## PE P-16:0_22:3

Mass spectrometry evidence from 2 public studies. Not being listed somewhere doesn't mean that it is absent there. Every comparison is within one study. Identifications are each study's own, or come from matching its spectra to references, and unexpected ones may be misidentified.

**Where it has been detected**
* testis (Mus musculus)	1 study
* retina (Mus musculus)	1 study

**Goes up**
* oxygen-induced retinopathy vs normal development, postnatal day 15 [retinas of C57BL/6J mouse pups]: 1.5x (n=6)